== Blood metabolites of nude mice after topical resveratrol in carboxymethylcellulose gel versus gel alone ==

Resveratrol is a plant polyphenol that the body rapidly converts into sulfate and glucuronide conjugates. Gut bacteria can also reduce its double bond to give dihydroresveratrol, which is then conjugated in turn. Here 1 mg of resveratrol mixed into a carboxymethylcellulose (CMC) gel was swabbed onto the dorsal skin of nude mice, and blood was collected 4 hours later. Control mice received the CMC gel alone.

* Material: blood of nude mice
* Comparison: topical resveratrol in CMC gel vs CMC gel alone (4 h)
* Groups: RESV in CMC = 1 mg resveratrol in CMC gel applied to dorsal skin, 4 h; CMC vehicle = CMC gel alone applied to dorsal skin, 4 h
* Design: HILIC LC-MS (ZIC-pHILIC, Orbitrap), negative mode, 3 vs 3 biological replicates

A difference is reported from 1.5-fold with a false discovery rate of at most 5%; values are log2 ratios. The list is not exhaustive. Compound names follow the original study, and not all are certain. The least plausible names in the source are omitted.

Of 69 compounds tested, 1 was higher and none lower in “RESV in CMC” than in “CMC vehicle”.

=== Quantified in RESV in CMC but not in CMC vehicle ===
Compound,Replicates detected
Dihydroresveratrol glucuronide,3/3

Dihydroresveratrol glucuronide, a conjugate of the reduced form of resveratrol, was found in the blood of treated mice and was not detected in vehicle-treated blood. This shows that resveratrol applied to the skin reached the circulation within 4 hours as a reduced and conjugated product. The compound was assigned from its mass and fragmentation pattern, not from an authentic standard.